N-Acetylglucosamine 6-sulfate

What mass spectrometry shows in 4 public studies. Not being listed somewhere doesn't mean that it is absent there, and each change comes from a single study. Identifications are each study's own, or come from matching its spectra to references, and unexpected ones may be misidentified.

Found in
- feces (Felis catus) — 1 study
- cecal contents (Mus musculus) — 1 study
- feces (Mus musculus) — 1 study
- cecal content (Rattus norvegicus) — 1 study

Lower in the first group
- feces of female C57BL/6J mice | antibiotic treatment vs untreated | 3.1x (n=8)